Title: Pantoic acid

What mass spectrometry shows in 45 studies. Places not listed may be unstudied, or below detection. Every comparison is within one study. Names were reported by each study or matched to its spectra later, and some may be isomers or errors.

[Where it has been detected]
  feces (Mus musculus)	8 studies
  blood plasma (Homo sapiens)	7 studies
  feces (Homo sapiens)	6 studies
  blood serum (Homo sapiens)	4 studies
  urine (Homo sapiens)	3 studies
  blood serum (Mus musculus)	2 studies
  cecal contents (Mus musculus)	2 studies
  rumen fluid (Bos taurus)	1 study
  cultured cells (Escherichia coli)	1 study
  cecal contents (Gallus gallus)	1 study
  colostrum (Homo sapiens)	1 study
  cultured cells (Komagataella phaffii)	1 study
  intestinal contents (Micropterus salmoides)	1 study
  feces (Mus musculus with Rhizopus microsporus)	1 study
  grain (Oryza sativa)	1 study
  cecal contents (Rattus norvegicus)	1 study
  blood serum (Rattus norvegicus)	1 study
  cultured cells (Salmonella enterica)	1 study
  blood serum (Sus scrofa)	1 study

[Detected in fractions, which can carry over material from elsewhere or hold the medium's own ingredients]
  cultured cells, culture medium (Enterococcus faecalis)	1 study
  culture medium (Escherichia coli)	1 study
  cultured cells, culture medium (Gardnerella vaginalis)	1 study
  Ect1/E6E7 cells, culture medium (Homo sapiens)	1 study
  Ect1/E6E7 cells, culture medium (Homo sapiens with Gardnerella vaginalis)	1 study
  Ect1/E6E7 cells, culture medium (Homo sapiens with Lactobacillus crispatus)	1 study
  End1/E6E7 cells, culture medium (Homo sapiens)	1 study
  End1/E6E7 cells, culture medium (Homo sapiens with Lactobacillus crispatus)	1 study
  VK2/E6E7 cells, culture medium (Homo sapiens with Gardnerella vaginalis)	1 study
  VK2/E6E7 cells, culture medium (Homo sapiens with Lactobacillus crispatus)	1 study
  cultured cells, culture medium (Klebsiella aerogenes)	1 study
  cultured cells, culture medium (Lactobacillus crispatus)	1 study
  cultured cells, culture medium (Morganella morganii)	1 study
  MSIE cells, culture medium (Mus musculus)	1 study
  cultured cells, culture medium (Proteus mirabilis)	1 study
  cultured cells, culture medium (Providencia stuartii)	1 study
  cultured cells, culture medium (Rhizopus microsporus)	1 study
  cultured cells, culture medium (Staphylococcus aureus)	1 study
  seawater, dissolved fraction (microbial community)	1 study

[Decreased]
  high-fat diet vs normal chow diet [serum of Sprague-Dawley rats]: 1.6-fold (n=6)
  black rice varieties vs brown rice varieties [mature unmilled grains of Asian rice (Oryza sativa) varieties]: 2.3-fold (n=4)
  black rice varieties vs red rice varieties [mature unmilled grains of Asian rice (Oryza sativa) varieties]: 1.6-fold (n=24)